# Metabolites detected in infarcted mouse hearts by HILIC LC-MS in positive ion mode

This survey covers hearts taken from adult mice one week after myocardial infarction, profiled by untargeted hydrophilic interaction LC-MS in positive ion mode. Non-transgenic mice and mice with cardiomyocyte-specific overexpression of MRG15 are combined. MRG15 is a chromatin-associated protein that the study ties to glucose metabolism through hexokinase 2. The names are reported without amounts.

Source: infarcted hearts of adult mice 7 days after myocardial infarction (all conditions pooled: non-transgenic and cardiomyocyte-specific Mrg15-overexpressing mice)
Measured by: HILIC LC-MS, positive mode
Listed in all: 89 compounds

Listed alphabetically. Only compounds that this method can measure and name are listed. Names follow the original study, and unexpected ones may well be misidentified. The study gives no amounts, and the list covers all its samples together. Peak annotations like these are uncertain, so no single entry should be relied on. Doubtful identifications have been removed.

1-Methyladenosine
1-Methylhistidine
3-Hydroxybutyrylcarnitine
3-Hydroxyisovalerylcarnitine
3-Methylhistidine
3-Ureidopropionic acid
5'-Methylthioadenosine
5-Aminovaleric acid betaine
7-Methylguanine
Adenosine
ADMA
AMP
Anserine
Arginine
Asparagine
Betaine
CAR 14:0
CAR 18:0
CAR 18:2
CAR 2:0
CAR 3:0
CAR 5:0
CAR 6:0
CAR 8:0
Carnitine
Carnosine
CDP-choline
Choline
Citrulline
CMP
Creatine
Cysteine-glutathione disulfide
Dihydroxyacetone phosphate
Ergothioneine
Glucose 6-phosphate
Glutamic acid
Glutamine
Glutathione
Glutathione disulfide
Glycerol 3-phosphate
Glycerophosphocholine
Glycerophosphoethanolamine
Guanine
Histidine
Hypoxanthine
Isobutyrylcarnitine
Isoleucine
Leucine
LPC 14:0
LPC 16:0
LPC 18:2
LPE 16:0
LPE 18:0
Methionine
N-Acetylneuraminic acid
N6,N6,N6-Trimethyllysine
Nicotinamide
Ornithine
Pantothenic acid
PC 16:0_16:0
PC 16:0_18:2
PC 16:0_22:6
PC 18:0_20:4
PC 18:0_22:6
PC 18:1_18:1
PC O-16:0/20:4
PC O-16:0/22:6
PC P-18:0/20:4
PC P-18:0/22:6
PE 16:0_18:2
PE 16:0_22:6
Phenylalanine
Phosphocholine
PI 18:0_20:4
Pro-Ala
Pro-Leu
Proline
S-Adenosylhomocysteine
S-Adenosylmethionine
SM 18:1;O2/18:0
SM 18:1;O2/24:1
SM 34:1;O2
Sphingosine
Thiamine
Thiamine monophosphate
Threonine
Trimethylamine N-oxide
Tryptophan
Tyrosine

The annotations feature compounds typical of muscle energy metabolism, including free carnitine and a series of acylcarnitines, creatine, and the histidine dipeptides carnosine and anserine. Glutathione and its disulfides, methionine-cycle metabolites (S-adenosylmethionine, S-adenosylhomocysteine), and phosphatidylcholines, plasmalogens and sphingomyelins were also detected. Ergothioneine and trimethylamine N-oxide are of dietary or microbial origin and probably reach the heart via the blood.